**Serum metabolites of DDC-fed mice given Huaganjian extract compared with untreated DDC-fed mice (positive mode)**

Mice fed a 0.1% DDC diet to induce cholestatic liver fibrosis were gavaged daily for two weeks with 1.0 g/kg Huaganjian extract or with water. Huaganjian is a traditional Chinese seven-herb formula containing citrus peels, two peony roots, gardenia, Alisma and Fritillaria, and it is used for liver protection. Serum was analysed by reversed-phase liquid chromatography–mass spectrometry in positive ionization mode.

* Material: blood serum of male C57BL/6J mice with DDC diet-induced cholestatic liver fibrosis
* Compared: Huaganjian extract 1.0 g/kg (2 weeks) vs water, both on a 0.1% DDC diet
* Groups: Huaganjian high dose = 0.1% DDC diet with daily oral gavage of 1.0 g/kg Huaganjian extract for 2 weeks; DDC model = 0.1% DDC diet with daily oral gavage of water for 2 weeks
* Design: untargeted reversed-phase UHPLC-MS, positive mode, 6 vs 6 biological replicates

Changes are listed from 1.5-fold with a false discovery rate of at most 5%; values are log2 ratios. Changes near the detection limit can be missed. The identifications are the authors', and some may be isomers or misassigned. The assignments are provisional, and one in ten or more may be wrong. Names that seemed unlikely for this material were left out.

Of 100 compounds tested, none was higher and 1 lower in “Huaganjian high dose” than in “DDC model”.

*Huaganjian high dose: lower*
* Pro-Leu  -0.8, q=0.03

The dipeptide Pro-Leu is lower in treated mice. Such short peptides mostly come from protein breakdown, and a change of this size says little about mechanism. Compounds absorbed from the herbal extract may also appear in treated serum.